**Metabolites identified in snap bean (Phaseolus vulgaris) pods from high- and low-suture-fiber cultivars**

Snap bean pods are eaten while tender, and tough fibers along the pod seam (the suture) lower their eating quality. Pods were taken from two cultivars, one with high and one with low suture-fiber content, during pod development. Methanol extracts were profiled by reversed-phase liquid chromatography with tandem mass spectrometry. The study gives only the names of the compounds identified, not their amounts.

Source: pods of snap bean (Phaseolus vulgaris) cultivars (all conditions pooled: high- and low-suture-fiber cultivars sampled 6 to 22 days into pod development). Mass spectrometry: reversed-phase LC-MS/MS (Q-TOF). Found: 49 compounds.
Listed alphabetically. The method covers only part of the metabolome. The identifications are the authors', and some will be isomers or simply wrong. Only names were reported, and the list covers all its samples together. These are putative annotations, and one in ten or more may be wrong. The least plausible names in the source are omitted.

1-Methyladenosine
13-OxoODE
9-HOTrE
9-OxoODE
Adenine
Adenosine
Allantoic acid
Aspartic acid
CMP
Dehydrosoyasaponin I
DG 16:0_18:1
DG 16:0_18:3
DG 18:3_18:3
Glutamic acid
Guanine
His-Leu
His-Tyr
Ile-Arg
Jasmonic acid
Leu-Val
LPC 18:3
Lys-Ile
MG 16:0
MG 18:0
MG 18:1
MG 18:2
NAD+
PA 18:3_18:3
PC 16:0_18:1
Phe-Arg
Phe-Pro
Phe-Val
Quinic acid
Raffinose
Riboflavin
S-Adenosylmethionine
Ser-Ile
Ser-Leu
Serine
Soyasaponin I
Stachyose
Sucrose
Traumatic acid
Tyr-Leu
Uracil
Uridine
Val-Arg
Val-Pro
Val-Val

The list includes compounds typical of legumes: the raffinose-family sugars raffinose and stachyose, the soyasaponins, and allantoic acid, a ureide that legumes use to transport nitrogen. It also contains oxylipins from linolenic and linoleic acid, including jasmonic acid, traumatic acid, 9-HOTrE and the oxo-octadecadienoic acids, together with several dipeptides and glycerolipids.